CL 16:1_18:1_18:1_18:1

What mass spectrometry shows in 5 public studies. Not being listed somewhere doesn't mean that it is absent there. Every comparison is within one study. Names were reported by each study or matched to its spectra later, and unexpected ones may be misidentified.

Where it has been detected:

• cultured cells (Escherichia coli) [1 study]
• cortical organoids (Homo sapiens) [1 study]
• retina (Mus musculus) [1 study]
• cultured cells (Mycolicibacterium smegmatis) [1 study]
• skeletal muscle satellite cells (Ovis aries) [1 study]